Metabolites in wild-type Nicotiana benthamiana leaves detected by positive-mode LC-MS

Leaves of untreated wild-type Nicotiana benthamiana plants were frozen, extracted with methanol and profiled by untargeted reverse-phase LC-MS/MS in positive-ion mode. These plants served as controls for lines expressing a cotton jasmonate ZIM-domain (JAZ) repressor.

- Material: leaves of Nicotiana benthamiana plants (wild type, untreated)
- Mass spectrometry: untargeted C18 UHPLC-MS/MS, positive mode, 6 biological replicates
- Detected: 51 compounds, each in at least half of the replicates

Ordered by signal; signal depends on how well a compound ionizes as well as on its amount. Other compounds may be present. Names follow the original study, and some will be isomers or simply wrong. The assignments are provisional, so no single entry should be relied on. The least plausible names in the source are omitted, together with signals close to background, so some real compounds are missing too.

rank	compound
1	Nicotine
2	Proline
3	Choline
4	N-Caffeoylputrescine
5	Tryptophan
6	Glutamine
7	Adenosine
8	Asparagine
9	Feruloylputrescine
10	Pyroglutamic acid
11	MG 18:3
12	Glutamic acid
13	N-Feruloyltyramine
14	Arginine
15	Methionine sulfoxide
16	LPC 18:3
17	Spermidine
18	Leu-Ala
19	1-Aminocyclopropanecarboxylic acid
20	Phytosphingosine
21	Guanine
22	MG 18:2
23	LPE 16:0
24	Asp-Phe
25	Glutathione
26	Quinic acid
27	p-Coumaroylputrescine
28	Pheophorbide A
29	Glutathione disulfide
30	6-Phosphogluconic acid
31	Abscisic acid
32	Nicotinic acid
33	Riboflavin
34	Feruloylspermidine
35	Gly-Phe
36	4-p-Coumaroylquinic acid
37	Ala-Lys
38	5'-Methylthioadenosine
39	gamma-Glu-Leu
40	Kaempferol 3-O-rutinoside
41	Nornicotine
42	Xanthine
43	Gly-Ile
44	Glucose 1-phosphate
45	Pantothenic acid
46	N-Acetylglutamic acid
47	Ala-Val
48	Ascorbic acid
49	Scopolin
50	N-p-Coumaroylspermidine
51	Phe-Phe

Nicotine, the main pyridine alkaloid of Nicotiana, heads the list, and its demethylated relative nornicotine is also detected. Proline, choline and glutamine are strong signals. Several putrescine, spermidine and tyramine conjugates of caffeic, ferulic and coumaric acid appear, reflecting the phenolamide defence compounds typical of the genus.